## TG 20:4_38:2

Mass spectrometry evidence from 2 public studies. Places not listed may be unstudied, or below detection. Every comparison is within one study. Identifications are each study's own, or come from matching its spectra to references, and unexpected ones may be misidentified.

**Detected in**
  breast cancer cell lines (Homo sapiens)  1 study
  EO771 cells (Mus musculus)  1 study

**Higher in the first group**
  mouse EO771 breast cancer cells | palmitoleic acid (5 µM, 2 days) vs DMSO | 2.4× (n=3)